Serum metabolites of healthy adults by positive-mode LC-MS

Serum from healthy volunteers, collected at routine physical examinations, was deproteinized with methanol and profiled by untargeted reverse-phase LC-MS in positive ion mode. The identified compounds were matched to a library of standards and to predicted lipid fragmentation. These volunteers served as controls in a study of end-stage renal disease and gut microbial metabolites.

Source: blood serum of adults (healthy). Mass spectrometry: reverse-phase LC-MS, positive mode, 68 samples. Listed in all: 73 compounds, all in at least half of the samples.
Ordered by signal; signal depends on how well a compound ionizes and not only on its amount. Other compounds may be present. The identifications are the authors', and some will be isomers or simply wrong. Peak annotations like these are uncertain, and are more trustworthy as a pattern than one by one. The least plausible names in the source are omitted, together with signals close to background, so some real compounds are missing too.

rank	compound
1	LPC 18:2
2	LPC 16:0
3	LPC 18:0
4	LPC 18:1
5	LPC 20:4
6	LPC 20:3
7	LPC 22:6
8	LPC O-16:0
9	LPC O-16:1
10	LPC 22:5
11	LPC O-18:1
12	LPC 20:2
13	LPC 16:1
14	LPC 20:5
15	LPE 18:0
16	LPC 17:0
17	LPC O-18:0
18	LPE 18:2
19	LPC 22:4
20	LPE 20:4
21	LPC 18:3
22	LPC 14:0
23	LPE 16:0
24	Carnitine
25	LPC 15:0
26	LPC 20:1
27	Phenylalanine
28	LPE 18:1
29	LPE 22:6
30	Leucine or Isoleucine
31	LPC 20:0
32	S1P
33	CAR 18:1
34	Choline
35	CAR 10:0
36	2-Piperidone
37	Arginine
38	Cortisol
39	CAR 16:0
40	CAR 10:1
41	Tyrosine
42	Proline
43	CAR 10:2
44	CAR 4:0
45	CAR 18:0
46	CAR 8:0
47	Hypoxanthine
48	CAR 8:1
49	CAR 16:1
50	CAR 12:0
51	CAR 14:1
52	CAR 14:2
53	CAR 12:1
54	Paraxanthine
55	Indole-3-propionic acid
56	CAR 5:0
57	Thyroxine
58	Methionine
59	Kynurenine
60	Homocysteine
61	CAR 14:0
62	CAR 6:0
63	CAR 4:0;OH
64	CAR 3:0
65	CAR 16:2
66	Lysine
67	CAR 4:1
68	CAR 2:0
69	Biliverdin
70	CAR 5:1
71	Trimethylamine N-oxide
72	Serotonin
73	Ornithine

Lysophosphatidylcholines dominate, led by LPC 18:2, 16:0, 18:0 and 18:1, together with ether-linked LPC species and some lysophosphatidylethanolamines. A long series of acylcarnitines, from acetylcarnitine (CAR 2:0) to C18, is detected alongside free carnitine. Paraxanthine, a caffeine metabolite, and indole-3-propionic acid, made by gut bacteria from tryptophan, also appear.